# Uridine (entries 1 to 236 of 708)

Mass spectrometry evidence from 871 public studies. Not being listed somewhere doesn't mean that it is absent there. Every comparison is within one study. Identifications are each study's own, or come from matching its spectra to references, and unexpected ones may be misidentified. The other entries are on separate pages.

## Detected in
- blood plasma (Homo sapiens): 46 studies
- feces (Mus musculus): 42 studies
- blood serum (Homo sapiens): 39 studies
- blood serum (Mus musculus): 39 studies
- liver (Mus musculus): 36 studies
- feces (Homo sapiens): 33 studies
- blood plasma (Mus musculus): 15 studies
- blood serum (Rattus norvegicus): 14 studies
- cecal contents (Mus musculus): 13 studies
- urine (Homo sapiens): 12 studies
- colon contents (Mus musculus): 11 studies
- heart (Mus musculus): 10 studies
- brain (Mus musculus): 10 studies
- rumen fluid (Bos taurus): 8 studies
- blood (Homo sapiens): 8 studies
- cecal contents (Gallus gallus): 7 studies
- cultured cells (Staphylococcus aureus): 7 studies
- saliva (Homo sapiens): 6 studies
- liver (Rattus norvegicus): 6 studies
- cultured cells (Escherichia coli): 5 studies
- hippocampus (Mus musculus): 5 studies
- colon (Mus musculus): 5 studies
- bone marrow-derived macrophages (Mus musculus): 5 studies
- blood plasma (Bos taurus): 4 studies
- blood serum (Bos taurus): 4 studies
- intestinal contents (Mus musculus): 4 studies
- kidney (Mus musculus): 4 studies
- blood plasma (Rattus norvegicus): 4 studies
- cultured cells (Saccharomyces cerevisiae): 4 studies
- cultured cells (Salmonella enterica): 4 studies
- blood serum (Sus scrofa): 4 studies
- feces (Bos taurus): 3 studies
- milk (Bos taurus): 3 studies
- needle (Cryptomeria fortunei): 3 studies
- head (Drosophila melanogaster): 3 studies
- MDA-MB-231 cells (Homo sapiens): 3 studies
- A549 cells (Homo sapiens): 3 studies
- breast milk (Homo sapiens): 3 studies
- red blood cells (Homo sapiens): 3 studies
- cerebral cortex (Mus musculus): 3 studies
- RAW264.7 cells (Mus musculus): 3 studies
- gastrocnemius muscle (Mus musculus): 3 studies
- longissimus dorsi muscle (Ovis aries): 3 studies
- cecal contents (Rattus norvegicus): 3 studies
- feces (Rattus norvegicus): 3 studies
- hindgut (Apis mellifera): 2 studies
- leaf (Arabidopsis thaliana): 2 studies
- mycelium (Aspergillus fumigatus): 2 studies
- rectal contents (Bos taurus): 2 studies
- leaf (Camellia sinensis): 2 studies
- rumen fluid (Capra hircus): 2 studies
- blood serum (Capra hircus): 2 studies
- cultured cells (Chlorella sp.): 2 studies
- intestinal contents (Cyprinus carpio): 2 studies
- larva (Danio rerio): 2 studies
- liver (Eleutheronema tetradactylum): 2 studies
- blood plasma (Gallus gallus): 2 studies
- blood serum (Gallus gallus): 2 studies
- root (Glycine max): 2 studies
- HEK293 cells (Homo sapiens): 2 studies
- HepG2 cells (Homo sapiens): 2 studies
- nasal lavage fluid (Homo sapiens): 2 studies
- seminal plasma (Homo sapiens): 2 studies
- cerebrospinal fluid (Homo sapiens): 2 studies
- synovial fluid (Homo sapiens): 2 studies
- sputum (Homo sapiens): 2 studies
- cultured cells (Klebsiella pneumoniae): 2 studies
- cultured cells (Komagataella phaffii): 2 studies
- intestinal contents (Larimichthys crocea): 2 studies
- cultured cells (Microcystis aeruginosa): 2 studies
- bone marrow-derived dendritic cells (Mus musculus): 2 studies
- lung (Mus musculus): 2 studies
- testis (Mus musculus): 2 studies
- placenta (Mus musculus): 2 studies
- stomach (Mus musculus): 2 studies
- tumor-associated macrophages (Mus musculus): 2 studies
- skeletal muscle (Mus musculus): 2 studies
- liver tumor (Mus musculus): 2 studies
- quadriceps muscle (Mus musculus): 2 studies
- leaf (Nicotiana tabacum): 2 studies
- liver (Oncorhynchus mykiss): 2 studies
- seed (Oryza sativa): 2 studies
- grain (Oryza sativa): 2 studies
- rumen fluid (Ovis aries): 2 studies
- blood serum (Ovis aries): 2 studies
- esophagus (Rattus norvegicus): 2 studies
- cultured cells (Schizosaccharomyces pombe): 2 studies
- fruit (Solanum lycopersicum): 2 studies
- tuber (Solanum tuberosum): 2 studies
- leaf (Solanum tuberosum): 2 studies
- cultured cells (Streptococcus pneumoniae): 2 studies
- heart (Sus scrofa): 2 studies
- immature Sertoli cells (Sus scrofa): 2 studies
- biceps femoris muscle (Sus scrofa): 2 studies
- feces (Sus scrofa): 2 studies
- milk (Sus scrofa): 2 studies
- leaf (Triticum aestivum): 2 studies
- leaf (Vitis vinifera): 2 studies
- forest soil (microbial community): 2 studies
- cultured cells (Acidithiobacillus ferrooxidans): 1 study
- cultured cells (Acinetobacter baumannii): 1 study
- salivary gland (Aedes aegypti): 1 study
- cultured cells (Aeromonas veronii): 1 study
- skin (Ahaetulla prasina): 1 study
- cultured cells (Alexandrium pacificum): 1 study
- leaf (Amaranthus caudatus): 1 study
- seed (Amaranthus caudatus): 1 study
- leaf (Amaranthus cruentus): 1 study
- seed (Amaranthus cruentus): 1 study
- leaf (Amaranthus hypochondriacus): 1 study
- seed (Amaranthus hypochondriacus): 1 study
- skin (Anas platyrhynchos): 1 study
- feces (Andrias davidianus): 1 study
- larva (Anisakis simplex): 1 study
- embryo (Anopheles gambiae): 1 study
- abdomen (Apis mellifera): 1 study
- liver (Aquarana catesbeiana): 1 study
- leaf (Arabidopsis thaliana with Botrytis cinerea): 1 study
- whole plant (Arabidopsis thaliana): 1 study
- leaf (Arabidopsis thaliana with Pseudomonas syringae): 1 study
- cell suspension culture (Arabidopsis thaliana): 1 study
- seed (Arabidopsis thaliana): 1 study
- leaf (Arachis hypogaea): 1 study
- thallus (Asterella gracilis): 1 study
- polyp (Aurelia coerulea): 1 study
- polyp (Aurelia coerulea with Bacillus paramycoides): 1 study
- fruiting body (Auricularia heimuer): 1 study
- leaf (Avena sativa): 1 study
- grain (Avena sativa): 1 study
- coelomic fluid (Azumapecten farreri): 1 study
- cultured cells (Bacillus siamensis): 1 study
- taproot (Beta vulgaris): 1 study
- brain (Bombus terrestris): 1 study
- hemolymph (Bombus terrestris): 1 study
- midgut (Bombyx mori): 1 study
- whole organism (Bombyx mori): 1 study
- whole larva (Bombyx mori): 1 study
- lung (Bos grunniens): 1 study
- rumen fluid (Bos grunniens): 1 study
- milk (Bos grunniens): 1 study
- jejunum (Bos grunniens): 1 study
- jejunum (Bos grunniens with Escherichia coli): 1 study
- jejunum (Bos grunniens with Escherichia coli with Pediococcus pentosaceus): 1 study
- liver (Bos taurus): 1 study
- rumen epithelium (Bos taurus): 1 study
- MDBK cells (Bos taurus): 1 study
- jejunal contents (Bos taurus): 1 study
- colostrum (Bos taurus): 1 study
- mammary gland (Bos taurus): 1 study
- mammary epithelial cells (Bos taurus): 1 study
- leaf (Bougainvillea spectabilis): 1 study
- guard cells (Brassica napus): 1 study
- root (Brassica rapa): 1 study
- milk (Bubalus bubalis): 1 study
- copepodite (Calanus helgolandicus with Calanus finmarchicus): 1 study
- tea infusion (Camellia sinensis): 1 study
- milk (Camelus bactrianus): 1 study
- cultured cells (Candida albicans): 1 study
- cultured cells (Candida glabrata): 1 study
- ovary (Canis lupus familiaris): 1 study
- blood serum (Canis lupus familiaris): 1 study
- inflorescence (Cannabis sativa): 1 study
- blood plasma (Capra hircus): 1 study
- skeletal muscle (Capra hircus): 1 study
- skin (Capra hircus): 1 study
- rectal contents (Capra hircus): 1 study
- milk (Capra hircus): 1 study
- feces (Capra hircus): 1 study
- ovary (Capra hircus): 1 study
- uterus (Capra hircus): 1 study
- feces (Cervus elaphus): 1 study
- antler tip mesenchyme (Cervus nippon): 1 study
- cultured cells (Chaetoceros affinis): 1 study
- seed (Chenopodium quinoa): 1 study
- leaf (Chimonobambusa quadrangularis): 1 study
- cultured cells (Chlamydomonas reinhardtii): 1 study
- cultured cells (Chlorella): 1 study
- cultured cells (Chromochloris zofingiensis): 1 study
- plant-based burger (Cicer arietinum with Beta vulgaris with Daucus carota with Allium cepa with Allium sativum with Avena sativa with Manihot esculenta): 1 study
- fruit pith (Citrus reticulata): 1 study
- pistil (Clematis): 1 study
- cultured cells (Comamonas testosteroni): 1 study
- CHO cells (Cricetulus griseus): 1 study
- hypocotyl (Cucurbita moschata): 1 study
- root (Cucurbita pepo): 1 study
- hindgut (Cyprinus carpio): 1 study
- hindgut (Cyprinus carpio with Aeromonas hydrophila): 1 study
- larva (Danio rerio with Streptococcus pneumoniae): 1 study
- intestine (Danio rerio): 1 study
- tuber (Dioscorea polystachya): 1 study
- bulbil (Dioscorea polystachya): 1 study
- carcass (Drosophila melanogaster): 1 study
- whole body (Drosophila melanogaster): 1 study
- hemolymph (Drosophila melanogaster): 1 study
- muscle (Drosophila melanogaster): 1 study
- brain (Eleutheronema tetradactylum): 1 study
- intestine (Eleutheronema tetradactylum): 1 study
- cultured cells (Enterococcus faecalis): 1 study
- leaf (Epimedium brevicornu): 1 study
- leaf (Epimedium brevicornu with Aspergillus cristatus): 1 study
- epidermis (Epinephelus fuscoguttatus x Epinephelus lanceolatus): 1 study
- milk (Equus asinus): 1 study
- blood plasma (Equus caballus): 1 study
- milk (Equus caballus): 1 study
- floral nectar (Eriobotrya japonica): 1 study
- honey (Eriobotrya japonica): 1 study
- hepatopancreas (Eriocheir sinensis): 1 study
- blood serum (Felis catus): 1 study
- feces (Felis catus): 1 study
- root (Fragaria x ananassa): 1 study
- fruit (Fragaria x ananassa): 1 study
- mycelium (Fusarium oxysporum): 1 study
- lung (Gallus gallus): 1 study
- lung (Gallus gallus with Avian orthoavulavirus 1): 1 study
- ileal contents (Gallus gallus): 1 study
- blood plasma (Gallus gallus with Mycoplasma synoviae): 1 study
- seminal plasma (Gallus gallus): 1 study
- breast muscle (Gallus gallus): 1 study
- cecum (Gallus gallus): 1 study
- jejunal contents (Gallus gallus): 1 study
- feces (Gallus gallus): 1 study
- liver (Gallus gallus): 1 study
- subcutaneous adipose tissue (Gallus gallus domesticus): 1 study
- tuber (Gastrodia elata with Heyndrickxia coagulans): 1 study
- cultured cells (Gephyrocapsa oceanica): 1 study
- leaf (Ginkgo biloba): 1 study
- mycelium (Glomerella cingulata): 1 study
- hypocotyl (Glycine max with Rhizoctonia solani): 1 study
- fermented soybean (Glycine max): 1 study
- tempeh (Glycine max with Rhizopus sp.): 1 study
- leaf (Glycine max): 1 study
- seed (Glycine max): 1 study
- stem (Glycine max): 1 study
- leaf (Glycine soja): 1 study
- cultured cells (Hannaella zeae): 1 study
- cultured cells (Helicobacter pylori): 1 study